**Metabolites in fine roots of potted Populus trichocarpa cuttings**

Fine roots were harvested from rooted cuttings of a single black cottonwood (Populus trichocarpa) genotype grown in pots in a greenhouse. The plants were either kept irrigated or subjected to an extended drought followed by re-wetting and recovery, with roots sampled at several points across this sequence. Ethanol extracts were silylated and profiled by gas chromatography–mass spectrometry. This page pools every treatment and time point to describe what the root tissue contains overall.

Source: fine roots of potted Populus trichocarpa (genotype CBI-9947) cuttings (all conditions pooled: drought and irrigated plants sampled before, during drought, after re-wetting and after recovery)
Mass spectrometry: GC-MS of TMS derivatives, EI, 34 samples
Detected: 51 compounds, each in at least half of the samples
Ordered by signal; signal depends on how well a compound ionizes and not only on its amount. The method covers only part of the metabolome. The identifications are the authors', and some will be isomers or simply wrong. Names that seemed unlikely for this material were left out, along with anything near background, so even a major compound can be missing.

name	found_in
Sucrose	34/34
Catechin	34/34
Salicortin	34/34
Glucose	34/34
Malic acid	34/34
Trichocarpin	34/34
Phosphate	34/34
Citric acid	34/34
Mannitol	34/34
Fructose	34/34
Salireposide	34/34
alpha-O-Salicyloylsalicin	34/34
Quinic acid	34/34
Trehalose	34/34
beta-Sitosterol	34/34
myo-Inositol	34/34
3-Caffeoylquinic acid	34/34
Salicyl-salicylic acid 2-O-glucoside	34/34
Trichocarpinene	34/34
Salicyltremuloidin	32/34
Tremulacin	32/34
Pyroglutamic acid	34/34
Arbutin	34/34
Raffinose	32/34
Ethanolamine	34/34
Fumaric acid	34/34
Catechol	34/34
Salicin	34/34
Glycerol	34/34
Stearic acid	34/34
6-Hydroxy-2-cyclohexenone-1-carboxylic acid	34/34
6-Hydroxy-2-cyclohexenone alcohol	34/34
2-Hydroxybenzyl alcohol	34/34
Isosalicin	34/34
Benzoyl HCH-deltoidin	27/34
Benzoyl-salicyloylsalicin	32/34
Maleic acid	34/34
Succinic acid	34/34
myo-Inositol 1-phosphate	34/34
Alanine	29/34
Glyceric acid	34/34
1,2,4-Benzenetriol	34/34
Xylitol	34/34
Serine	21/34
Glycine	34/34
Glutamic acid	18/34
Aspartic acid	30/34
GABA	34/34
Arabitol	34/34
Threonine	25/34
Phenylalanine	28/34

Besides sucrose and glucose, the flavan-3-ol catechin and salicortin are among the most prominent compounds. Salicortin, trichocarpin, salireposide and tremulacin are salicinoid phenolic glycosides characteristic of poplars and willows. Because drought-stressed and well-watered plants are pooled, levels of drought-responsive compounds such as amino acids and sugars reflect an average across very different water regimes.